**Metabolites identified by positive- and negative-mode LC-MS in Saccharomyces cerevisiae culture supernatant with and without Jiupei polyphenol extract**

Saccharomyces cerevisiae was cultured for 48 hours in medium with or without 2 mg/mL of a polyphenol extract from Jiupei, the fermented sorghum and wheat grains used to make sauce-flavor Baijiu. The culture supernatant was profiled by untargeted reverse-phase LC-MS in positive and negative ion modes. Compounds identified across both conditions and both modes are listed together.

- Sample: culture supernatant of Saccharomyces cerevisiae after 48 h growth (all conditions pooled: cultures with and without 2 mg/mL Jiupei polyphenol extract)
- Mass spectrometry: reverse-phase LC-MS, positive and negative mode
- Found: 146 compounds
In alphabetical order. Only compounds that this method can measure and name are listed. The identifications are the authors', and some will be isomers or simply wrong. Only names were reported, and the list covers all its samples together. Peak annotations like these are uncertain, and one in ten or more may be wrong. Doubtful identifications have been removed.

- 2-Hydroxy-3-methylbutyric acid
- 2-Hydroxyglutaric acid
- 2-Hydroxyisocaproic acid
- 2-Isopropylmalic acid
- 3-Methyl-2-oxovaleric acid
- 4-Hydroxyphenyllactic acid
- 5'-Methylthioadenosine
- Aconitic acid
- Adenine
- Alanine
- AMP
- Anthranilic acid
- Asp-Phe
- Asp-Val
- Asparagine
- Aspartic acid
- Biotin
- Caffeic acid
- Choline
- Citramalic acid
- Citric acid
- Cyclo(Leu-Pro)
- Cyclo(Pro-Val)
- Cytidine
- Dihydroferulic acid
- Eriodictyol
- Ferulic acid
- GABA
- gamma-Glu-Gln
- gamma-Glu-Gly
- gamma-Glu-Leu
- gamma-Glu-Phe
- Glu-Ala
- Glucose
- Glutamic acid
- Glutamine
- Gly-Leu
- Gly-Pro
- Glyceric acid
- Glycerophosphocholine
- Glycerophosphoric acid
- GMP
- Guanine
- Guanosine
- Histidine
- Ile-Arg
- Ile-Glu
- Ile-Leu
- Ile-Lys
- Ile-Pro
- Ile-Ser
- Ile-Trp
- Indolelactic acid
- Kaempferol
- Kynurenine
- Leu-Ala
- Leu-Gln
- Leu-His
- Leu-Phe
- Leu-Pro
- Leu-Trp
- Leu-Val
- Leucine
- Lys-Ala
- Lys-Gly
- Lys-His
- Lys-Ile
- Lys-Lys
- Lysine
- Malic acid
- Methionine
- Methionine sulfoxide
- N-Acetylalanine
- N-Acetylglutamic acid
- N2-Acetylornithine
- Naringenin
- Nicotinamide
- Nicotinic acid
- O-Acetylhomoserine
- Ornithine
- Pantothenic acid
- Pentose
- Phe-Gly
- Phe-Leu
- Phe-Phe
- Phe-Thr
- Phe-Val
- Phenylalanine
- Phenyllactic acid
- Phenylpyruvic acid
- Pro-Ala
- Pro-Glu
- Pro-His
- Pro-Leu
- Pro-Lys
- Pro-Phe
- Pro-Trp
- Pro-Tyr
- Pro-Val
- Proline
- Protocatechuic acid
- Pyridoxine
- Pyroglutamic acid
- Pyroglutamylproline
- Quercetin
- Riboflavin
- Saccharopine
- Ser-Ile
- Ser-Leu
- Ser-Lys
- Ser-Phe
- Ser-Trp
- Ser-Val
- Serine
- SPB 18:0;O2
- Spermidine
- Taxifolin
- Thr-Ala
- Thr-Arg
- Thr-Gly
- Thr-Leu
- Thr-Phe
- Thr-Ser
- Threonine
- Trehalose
- Trp-Ala
- Trp-Val
- Tryptophan
- Tryptophol
- Tyr-Ile
- Tyr-Leu
- Tyr-Pro
- Tyr-Val
- Tyrosine
- UMP
- Uracil
- Uridine
- Val-Ala
- Val-Glu
- Val-Lys
- Val-Phe
- Val-Pro
- Val-Ser
- Val-Val
- Valine
- Xanthine

Many of the names are dipeptides, gamma-glutamyl peptides and cyclic dipeptides such as cyclo(Leu-Pro). These likely reflect peptide-rich medium and yeast peptide metabolism. Fermentation products such as tryptophol, phenyllactic acid and saccharopine appear alongside flavonoids and phenolic acids, including taxifolin, kaempferol, quercetin, dihydroferulic acid and ferulic acid. These presumably derive from the supplemented extract, directly or, as dihydroferulic acid likely does, through conversion by the yeast.